## CDP

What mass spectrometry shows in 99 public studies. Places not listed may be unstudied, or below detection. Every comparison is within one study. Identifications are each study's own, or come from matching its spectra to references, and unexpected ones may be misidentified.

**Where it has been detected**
* liver (Mus musculus) | 7 studies
* cultured cells (Staphylococcus aureus) | 4 studies
* MDA-MB-231 cells (Homo sapiens) | 3 studies
* bone marrow-derived macrophages (Mus musculus) | 3 studies
* cultured cells (Schizosaccharomyces pombe) | 3 studies
* A549 cells (Homo sapiens) | 2 studies
* bone marrow-derived dendritic cells (Mus musculus) | 2 studies
* RAW264.7 cells (Mus musculus) | 2 studies
* mycelium (Aspergillus fumigatus) | 1 study
* whole organism (Bombyx mori) | 1 study
* MDBK cells (Bos taurus) | 1 study
* cultured cells (Candida albicans) | 1 study
* Vero cells (Chlorocebus aethiops) | 1 study
* cultured cells (Comamonas testosteroni) | 1 study
* CHO cells (Cricetulus griseus) | 1 study
* hemolymph (Drosophila melanogaster) | 1 study
* cultured cells (Euglena gracilis) | 1 study
* mycelium (Glomerella cingulata) | 1 study
* HEK293 cells (Homo sapiens) | 1 study
* heart (Homo sapiens) | 1 study
* saliva (Homo sapiens) | 1 study
* HCCLM3 cells (Homo sapiens) | 1 study
* brain organoids (Homo sapiens) | 1 study
* HCT116 cells (Homo sapiens) | 1 study
* Huh7 cells (Homo sapiens) | 1 study
* H1792 cells (Homo sapiens) | 1 study
* HK-2 cells (Homo sapiens) | 1 study
* U2OS cells (Homo sapiens) | 1 study
* AGS cells (Homo sapiens) | 1 study
* CD14+ monocytes (Homo sapiens) | 1 study
* A549 cells (Homo sapiens with Alphainfluenzavirus influenzae) | 1 study
* Hep3B cells (Homo sapiens) | 1 study
* gastric cancer cell lines (Homo sapiens) | 1 study
* A2780/DDP cells (Homo sapiens) | 1 study
* iPSC-derived neurons (Homo sapiens) | 1 study
* B cells (Homo sapiens with Human gammaherpesvirus 4) | 1 study
* PC-3M cells (Homo sapiens) | 1 study
* Calu-3 cells (Homo sapiens) | 1 study
* HEK293T cells (Homo sapiens) | 1 study
* patient-derived xenograft tumor (Homo sapiens with Mus musculus) | 1 study
* MIA PaCa-2 cells (Homo sapiens) | 1 study
* SCC13 cells (Homo sapiens) | 1 study
* MCF-7 cells (Homo sapiens) | 1 study
* ciPTEC-14.4 cells (Homo sapiens) | 1 study
* activated T cells (Homo sapiens) | 1 study
* small cell lung cancer cells (Homo sapiens) | 1 study
* Lu-139 xenograft tumor (Homo sapiens with Mus musculus) | 1 study
* xenograft tumor (Homo sapiens with Mus musculus) | 1 study
* glioblastoma xenograft (Homo sapiens with Mus musculus) | 1 study
* ascending aorta (Homo sapiens) | 1 study
* OVCAR-8 cells (Homo sapiens) | 1 study
* 786-O cells (Homo sapiens) | 1 study
* blood (Homo sapiens) | 1 study
* blood plasma (Homo sapiens) | 1 study
* red blood cells (Homo sapiens) | 1 study
* THP-1 cells (Homo sapiens) | 1 study
* pancreas (Homo sapiens) | 1 study
* Panc 10.05 cells (Homo sapiens) | 1 study
* HepG2 cells (Homo sapiens) | 1 study
* cultured cells (Komagataella phaffii) | 1 study
* skin (Mus musculus) | 1 study
* blood (Mus musculus) | 1 study
* C2C12 cells (Mus musculus) | 1 study
* gastrocnemius muscle (Mus musculus) | 1 study
* NIH-3T3 cells (Mus musculus) | 1 study
* lens (Mus musculus) | 1 study
* lens fiber cells (Mus musculus) | 1 study
* embryonic stem cells (Mus musculus) | 1 study
* quadriceps muscle (Mus musculus) | 1 study
* entorhinal cortex (Mus musculus) | 1 study
* primary visual cortex (Mus musculus) | 1 study
* embryonic fibroblasts (Mus musculus) | 1 study
* brain (Mus musculus) | 1 study
* cerebral cortex (Mus musculus) | 1 study
* striatum (Mus musculus) | 1 study
* heart (Mus musculus) | 1 study
* bone marrow stromal cells (Mus musculus) | 1 study
* bone marrow monocytes (Mus musculus) | 1 study
* blood serum (Oreochromis niloticus) | 1 study
* mycelium (Penicillium italicum) | 1 study
* fruiting body (Pleurotus geesteranus) | 1 study
* cultured cells (Pseudomonas aeruginosa) | 1 study
* brain (Rattus norvegicus) | 1 study
* INS-1 cells (Rattus norvegicus) | 1 study
* NRK-49F cells (Rattus norvegicus) | 1 study
* cultured cells (Salmonella enterica) | 1 study
* leaf (Solanum habrochaites) | 1 study
* glandular trichome (Solanum habrochaites) | 1 study
* leaf (Solanum lycopersicum) | 1 study
* glandular trichome (Solanum lycopersicum) | 1 study
* root (Sorghum bicolor) | 1 study
* biofilm (Staphylococcus aureus) | 1 study
* biofilm (Streptococcus mutans) | 1 study
* cultured cells (Streptococcus pneumoniae) | 1 study
* immature Sertoli cells (Sus scrofa) | 1 study
* IPEC-J2 cells (Sus scrofa) | 1 study
* IPEC-J2 cells (Sus scrofa with Porcine epidemic diarrhea virus) | 1 study
* IPEC-J2 cells (Sus scrofa with Rotavirus A) | 1 study
* IPEC-J2 cells (Sus scrofa with Rotavirus A with Porcine epidemic diarrhea virus) | 1 study
* cultured cells (Synechococcus sp.) | 1 study
* enrichment culture (microbial community) | 1 study

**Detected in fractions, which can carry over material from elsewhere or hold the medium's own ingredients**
* cultured cells, extracellular vesicles (Bacillus subtilis) | 1 study
* cultured cells, culture medium (Enterococcus faecium) | 1 study
* cultured cells, culture medium (Lacticaseibacillus rhamnosus) | 1 study

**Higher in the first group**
* cisplatin-resistant human A2780/DDP ovarian cancer cells | cisplatin (10 µM, 24 h) vs control | 2.5x (n=3)
* human A549 lung carcinoma cells | Newcastle disease virus infection (MOI 3, 24 h) vs mock | 1.7x (n=5)
* surgically resected human ascending aorta tissue | thoracic aortic aneurysm vs non-diseased aorta | 1.8x (n=21)
* bone marrow-derived macrophages from male C57BL/6 mice, differentiated with L929-conditioned medium | LPS (6 h) vs unstimulated | 1.9x (n=4)
* brain of rats | middle cerebral artery occlusion stroke vs sham surgery | 3.9x (n=6)
* myotubes differentiated in culture from mouse C2C12 myoblasts | 200 µM resveratrol (4 h) vs untreated | 2x (n=3)
* wild-type Schizosaccharomyces pombe 972 h- cells grown in EMM2 medium | 30 min nitrogen starvation vs before starvation | 3.4x (n=3)
* wild-type Schizosaccharomyces pombe 972 h- cells grown in EMM2 medium | 60 min nitrogen starvation vs before starvation | 3.5x (n=3)
* liver of C57BL/6 mice | postnatal day 56 vs postnatal day 21, vehicle-treated | 1.7x (n=6)
* human MCF-7 breast cancer cells | methylation-defective PKM2 (3RK) vs wild-type PKM2, both re-expressed in PKM2 knockout cells | 2.1x (n=4)
* human PC-3M prostate cancer cells | KMT9α siRNA knockdown vs control siRNA (72 h) | 1.9x (n=6)

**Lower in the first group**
* Staphylococcus aureus Newman cells grown 12 h in TSB | citZ deletion vs none, both in citB transposon mutant | 4.1x (n=6)
* Staphylococcus aureus Newman cells grown 12 h in TSB | ccpE deletion vs none, both in citB transposon mutant | 1.7x (n=6)
* subcutaneous xenograft tumors of human Lu-139 small cell lung cancer cells in NOG mice | niacin-free diet vs normal diet, both with GNE-617 | 19x (n=4)
* subcutaneous xenograft tumors of human Lu-139 small cell lung cancer cells in NOG mice | GNE-617 vs untreated, both on niacin-free diet | 25x (n=4)
* cultured CD31+ lung endothelial cells isolated from Cox10 floxed mice | Cox10 knockout vs Cox10 floxed control | 15x (n=3, technical repeats)
* human small cell lung cancer cell lines (87-5, NCI-H209, Lu-139, MS-1) | NAMPT inhibitor FK866 (48 h) vs untreated | 3.4x (n=4)
* Lu-139 small cell lung carcinoma xenograft tumours grown subcutaneously in NOG mice | GNE-617 (collected day 5) vs no inhibitor, both on niacin-free diet | 2.5x (n=5)
* Lu-139 small cell lung carcinoma xenograft tumours grown subcutaneously in NOG mice | GNE-617 (collected day 7) vs no inhibitor, both on niacin-free diet | 17x (n=5)

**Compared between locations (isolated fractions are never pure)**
* Solanum habrochaites | glandular trichomes vs leaves, S. habrochaites LA1777 | 2.2x higher (n=3)
* Homo sapiens | red blood cell fraction vs plasma | 4.2x higher (n=4)